Changes in HepG2 culture medium after 24 hours of conditioning by the cells, HILIC LC-MS

Human HepG2 liver cancer cells were grown in DMEM with fetal bovine serum. Medium taken after 24 h with the cells is compared with medium taken at seeding. Small molecules were measured in 1-µl samples by hydrophilic-interaction LC-MS in positive mode.

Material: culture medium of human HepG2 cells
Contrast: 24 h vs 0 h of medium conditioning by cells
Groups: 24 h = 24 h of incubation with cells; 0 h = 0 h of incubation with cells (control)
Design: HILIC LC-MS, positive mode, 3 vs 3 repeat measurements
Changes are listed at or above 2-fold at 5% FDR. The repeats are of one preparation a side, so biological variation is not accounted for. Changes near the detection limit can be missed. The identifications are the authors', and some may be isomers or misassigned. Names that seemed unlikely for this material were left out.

Of 49 compounds tested, 3 were higher and 2 lower in “24 h” than in “0 h”.

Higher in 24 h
7-Methylguanine [3.7x]
1-Methyladenosine [2.3x]
Sarcosine [2.2x]

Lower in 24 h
Cytidine [7.6x]
Hypoxanthine [2.2x]

The modified nucleobase 7-methylguanine and the nucleoside 1-methyladenosine already rise at 24 h. Both are released when cells degrade RNA, and neither is recycled. Cytidine falls most, while hypoxanthine drops more modestly. Every replicate is a repeat measurement of medium from a single culture, so the result rests on one flask.